## Lipids detected in mouse feces by negative-mode reversed-phase LC-MS/MS

Feces from 8-week-old male C57BL/6J mice were extracted with a single-phase methanol/chloroform solvent. The extracts were profiled by reversed-phase liquid chromatography with collision-induced dissociation tandem mass spectrometry in negative ion mode. Fecal lipids come from the diet, the host and the gut microbes.

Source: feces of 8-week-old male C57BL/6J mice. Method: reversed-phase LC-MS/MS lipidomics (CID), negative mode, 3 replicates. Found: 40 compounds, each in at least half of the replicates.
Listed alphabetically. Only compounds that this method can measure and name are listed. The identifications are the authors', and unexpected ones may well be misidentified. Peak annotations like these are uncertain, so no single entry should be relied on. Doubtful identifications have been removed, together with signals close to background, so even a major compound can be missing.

- Arachidic acid
- Behenic acid
- Cer 18:0;O2/16:0
- Cer 18:1;O2/16:0
- Cer 18:1;O2/20:0;(2OH)
- Daidzein
- FA 16:0;(2OH)
- FA 16:1
- FA 18:1
- FA 18:1;O
- FA 18:2
- FA 18:2;O
- FA 18:3
- FA 20:1
- FA 20:3
- FA 22:1
- FA 22:4
- FA 22:5
- FA 24:0;(2OH)
- FA 24:1
- FA 24:6
- Heptadecanoic acid
- Lignoceric acid
- LPE 16:0
- LPE 18:2
- LPE O-16:1
- LPG 16:0
- LPG 18:0
- LPG 18:1
- LPI 18:2
- LPS 18:0
- Myristic acid
- Palmitic acid
- Pentadecanoic acid
- PG 16:0_18:1
- PG 18:1_18:1
- PG O-16:1_16:0
- PG O-16:1_18:1
- ST 27:1;O;S
- Tricosanoic acid

Free fatty acids, including saturated odd-chain and very-long-chain species, make up much of the list, along with phosphatidylglycerols and ether-linked PG that likely come from gut bacteria. Daidzein, a soy isoflavone, most likely comes from the plant-based chow.